== Metabolites detected in greater amberjack (Seriola dumerili) intestine by negative-mode HILIC LC-MS ==

The whole intestine of farmed one-year-old greater amberjack, a marine fish rich in polyunsaturated fatty acids, was taken after a two-day fast, split into foregut, midgut and hindgut, and profiled by untargeted hydrophilic-interaction LC-MS in negative ion mode. The segments are pooled here into a single list of compounds identified by matching spectra to reference databases. The tissue was homogenized whole, so gut contents and products of resident bacteria may be included alongside host metabolites.

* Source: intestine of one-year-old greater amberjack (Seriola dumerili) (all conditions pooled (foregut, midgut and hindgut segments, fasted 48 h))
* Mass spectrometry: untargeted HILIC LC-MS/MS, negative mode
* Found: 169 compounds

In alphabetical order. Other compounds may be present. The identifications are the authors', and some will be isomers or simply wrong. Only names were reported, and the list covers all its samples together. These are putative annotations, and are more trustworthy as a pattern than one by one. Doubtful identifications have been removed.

* 1-Methylguanosine
* 2-Hydroxybutyric acid
* 2-Hydroxyglutaric acid
* 2-Hydroxyisocaproic acid
* 3-Hydroxyanthranilic acid
* 3-Methyl-2-oxobutanoic acid
* 4-Hydroxybenzoic acid
* Adenine
* Ala-Ala
* Ala-Gln
* Ala-Leu
* Ala-Trp
* Alanine
* Arachidonic acid
* Asn-Phe
* Asparagine
* Aspartic acid
* Caproic acid
* CDP-choline
* Cer 34:1;O2
* Cholesterol sulfate
* cis-Aconitic acid
* Citric acid
* Citrulline
* Cytidine
* dCMP
* Deoxycholic acid
* Deoxycytidine
* Deoxyguanosine
* Deoxyinosine
* dGMP
* Docosahexaenoic acid
* dTMP
* FA 20:1
* FA 24:1
* gamma-Glu-Glu
* gamma-Linolenic acid
* Glu-Arg
* Glu-His
* Glu-Leu
* Glu-Ser
* Gluconic acid
* Glucuronic acid
* Glutamic acid
* Glutamine
* Gly-Arg
* Gly-His
* Gly-Leu
* Glyceric acid
* Glycerophosphoethanolamine
* Glycerophosphoric acid
* Glycine
* GMP
* His-Leu
* Histidine
* Ile-Asp
* Ile-Ile
* Ile-Phe
* IMP
* Indole-3-carboxaldehyde
* Inosine
* Isoleucine
* Isovaleric acid
* Ketoleucine
* Kynurenic acid
* Lactic acid
* Lauric acid
* Leu-Asn
* Linoleic acid
* LPC 16:0
* LPC 18:0
* LPC 18:1
* LPC 18:2
* LPC 20:1
* LPC 20:4
* LPC 20:5
* LPC 22:6
* LPC O-16:0
* LPE 18:0
* LPE 18:2
* LPE P-16:0
* LPS 18:0
* LPS 18:1
* LPS 20:4
* Lys-Lys
* Lys-Met
* Lys-Tyr
* Lysine
* Malic acid
* Malonic acid
* Mannose
* Mannose 6-phosphate
* Met-Gln
* Methylmalonic acid
* myo-Inositol
* Myristic acid
* N-Acetylaspartic acid
* N-Acetylleucine
* N-Acetylmethionine
* N-Acetylneuraminic acid
* N-Acetylphenylalanine
* N6-Acetyllysine
* NAD+
* Oleic acid
* Ornithine
* Palmitic acid
* Palmitoleic acid
* Pantothenic acid
* PC 36:1
* PC 38:7
* PC 40:7
* PC 40:8
* PC 44:12
* PC P-16:0_22:6
* PE 16:0_20:4
* PE 36:5
* PE P-16:0/20:4
* PE P-16:0/22:6
* PE P-16:0_20:5
* PE P-18:1/22:6
* Pentadecanoic acid
* PG 16:0_18:1
* Phe-Asp
* Phe-Gly
* Phe-Phe
* Phenylacetic acid
* Phenylalanine
* Phenyllactic acid
* Phenylpyruvic acid
* PI 36:4
* PI 38:4
* PI 38:5
* PI 38:6
* PI 40:6
* Pro-Gly
* Proline
* PS 18:0_20:4
* PS 38:6
* Pyridoxal
* Pyruvic acid
* Ribose 5-phosphate
* Serine
* SM 34:1;O2
* Stearic acid
* Stearidonic acid
* Succinic acid
* Taurine
* Taurochenodeoxycholic acid
* Taurocholic acid
* Thiamine monophosphate
* Thr-Asp
* Thr-Lys
* Thr-Pro
* Thr-Trp
* Thr-Tyr
* Threonine
* Thymine
* Tryptophan
* Tyr-Asp
* Tyr-Gln
* Tyr-Met
* Tyrosine
* UMP
* Uracil
* Urocanic acid
* Val-Ile
* Val-Lys
* Valine
* Xanthosine

Polyunsaturated fatty acids such as docosahexaenoic, arachidonic and stearidonic acid were detected, along with many phospholipids carrying highly unsaturated chains, including ethanolamine plasmalogens with 20:4 and 22:6 chains. Taurine-conjugated bile acids reflect bile entering the gut lumen, and deoxycholic acid is a secondary bile acid formed by gut bacteria. Identities rest on database matching, and many short peptides are likely digestion products.